**5-Acetylamino-6-formylamino-3-methyluracil**

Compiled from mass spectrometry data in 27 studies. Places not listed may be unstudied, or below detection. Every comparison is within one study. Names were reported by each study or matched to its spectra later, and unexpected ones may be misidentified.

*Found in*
  blood plasma (Homo sapiens)  13 studies
  blood serum (Homo sapiens)  7 studies
  urine (Homo sapiens)  3 studies
  feces (Homo sapiens)  3 studies
  liver (Homo sapiens)  1 study
  seminal plasma (Homo sapiens)  1 study

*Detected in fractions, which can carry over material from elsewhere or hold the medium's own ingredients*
  urine, extracellular vesicles (Homo sapiens)  1 study

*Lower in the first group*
  EDTA blood plasma of adults | transplant recipients at acute GvHD onset vs healthy sibling donors | 2.5x (n=12)
  human EDTA blood plasma from adults in HLA-identical sibling stem cell transplant pairs | transplant recipients at acute GVHD onset vs healthy sibling donors | 2.8x (n=26)